Inositol tetrakisphosphate

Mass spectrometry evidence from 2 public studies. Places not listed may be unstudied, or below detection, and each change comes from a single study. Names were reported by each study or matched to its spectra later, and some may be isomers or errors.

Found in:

MSIE cells (Mus musculus); 1 study
cecal contents (Mus musculus); 1 study

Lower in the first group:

2 mM butyrate (2 days) vs untreated, in immortalized mouse small intestinal epithelial (MSIE) cells: quantified only in untreated (n=4)